## Metabolites in Salix songarica flowers from Wusu versus Shihezi, Xinjiang

Flowers (catkins) of the shrub willow Salix songarica were collected at two sites in Xinjiang, China, Wusu and Shihezi. They were frozen in liquid nitrogen, extracted with aqueous methanol and profiled by untargeted reversed-phase LC–MS in positive ion mode. The comparison asks which metabolites differ between flowers from the two sites.

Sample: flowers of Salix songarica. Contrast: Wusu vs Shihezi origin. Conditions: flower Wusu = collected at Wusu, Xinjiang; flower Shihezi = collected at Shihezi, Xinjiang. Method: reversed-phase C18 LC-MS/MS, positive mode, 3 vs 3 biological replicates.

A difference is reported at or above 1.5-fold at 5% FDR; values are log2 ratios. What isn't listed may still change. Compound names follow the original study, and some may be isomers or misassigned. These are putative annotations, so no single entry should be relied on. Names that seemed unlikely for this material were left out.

Of 61 compounds tested, 1 was higher and none lower in “flower Wusu” than in “flower Shihezi”.

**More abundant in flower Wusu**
5'-Methylthioadenosine: +3.7, 3/3 agree.

5'-Methylthioadenosine is about 13-fold higher in Wusu flowers. It is a by-product of polyamine, ethylene and nicotianamine synthesis and is recycled through the methionine (Yang) cycle. The two sites may differ in plant genotype, flowering stage and environment, and because willows are dioecious, whether the catkins were male or female is also a possible factor.